Title: Androstenediol monosulfate

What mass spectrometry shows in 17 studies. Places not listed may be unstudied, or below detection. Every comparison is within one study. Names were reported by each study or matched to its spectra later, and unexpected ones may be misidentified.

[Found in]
  blood plasma (Homo sapiens) [10 studies]
  blood serum (Homo sapiens) [6 studies]
  urine (Homo sapiens) [2 studies]
  feces (Homo sapiens) [2 studies]
  meconium (Homo sapiens) [1 study]